== 2-Hydroxybehenic acid ==

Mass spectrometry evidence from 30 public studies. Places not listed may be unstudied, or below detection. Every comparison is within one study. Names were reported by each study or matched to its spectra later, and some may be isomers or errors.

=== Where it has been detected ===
blood plasma (Homo sapiens)	5 studies
feces (Homo sapiens)	4 studies
brain (Mus musculus)	3 studies
blood serum (Homo sapiens)	2 studies
grain (Oryza sativa)	2 studies
seed (Amaranthus caudatus)	1 study
seed (Amaranthus cruentus)	1 study
seed (Amaranthus hypochondriacus)	1 study
taproot (Beta vulgaris)	1 study
feces (Felis catus)	1 study
colostrum (Homo sapiens)	1 study
skin (Homo sapiens)	1 study
patient-derived xenograft tumor (Homo sapiens with Mus musculus)	1 study
glioblastoma xenograft (Homo sapiens with Mus musculus)	1 study
seed (Medicago truncatula)	1 study
MSIE cells (Mus musculus)	1 study
cecal contents (Mus musculus)	1 study
gastrocnemius muscle (Mus musculus)	1 study
placenta (Mus musculus)	1 study
blood serum (Mus musculus)	1 study
fetal serum (Mus musculus)	1 study
striatum (Mus musculus)	1 study
feces (Mus musculus)	1 study
phloem (Populus tremula)	1 study
cecal content (Rattus norvegicus)	1 study
blood serum (Rattus norvegicus)	1 study
blood serum (Sus scrofa)	1 study
supragingival dental plaque (microbial community with Homo sapiens)	1 study

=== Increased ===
stroke ipsilateral vs sham, 4 weeks — brain tissue (cortex, hippocampus and thalamus) of male C57BL/6J mice — 1.7× (n=6)
stroke ipsilateral vs sham, 8 weeks — brain tissue (cortex, hippocampus and thalamus) of male C57BL/6J mice — 1.8× (n=6)
black rice varieties vs red rice varieties — mature unmilled grains of Asian rice (Oryza sativa) varieties — 16× (n=24)

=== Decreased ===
second vs first sampling time point (about 3 weeks later) — flash-frozen stool of human infants admitted to neonatal intensive care — 14× (n=16)
antibiotic treatment vs untreated — feces of female C57BL/6J mice — 4.4× (n=8)
red rice varieties vs brown rice varieties — mature unmilled grains of Asian rice (Oryza sativa) varieties — 23× (n=4)
chronic venous ulcer edge vs unwounded skin — skin biopsies from the lower leg of older human adults — 2.8× (n=9)

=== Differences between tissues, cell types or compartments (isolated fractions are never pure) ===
ipsilateral vs contralateral hemisphere, 4 weeks after stroke — brain tissue (cortex, hippocampus and thalamus) of male C57BL/6J mice — 1.7× higher (n=7)